== TG 18:0_36:1 ==

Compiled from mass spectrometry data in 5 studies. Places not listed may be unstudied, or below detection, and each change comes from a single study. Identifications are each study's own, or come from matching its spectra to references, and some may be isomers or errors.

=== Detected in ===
* N/TERT-1 cells (Homo sapiens): 1 study
* 786-O xenograft tumor (Homo sapiens with Mus musculus): 1 study
* blood serum (Homo sapiens): 1 study
* blood plasma (Homo sapiens): 1 study
* EO771 cells (Mus musculus): 1 study

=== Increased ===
* EDTA blood plasma of adults; acute COVID-19 (at hospital admission) vs healthy controls: 2.2× (n=28)
* EDTA blood plasma of adults; 6 months after COVID-19 hospitalization vs healthy controls: 2.6× (n=28)

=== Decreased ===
* mouse EO771 breast cancer cells; palmitoleic acid (5 µM, 2 days) vs DMSO: 7.8× (n=3)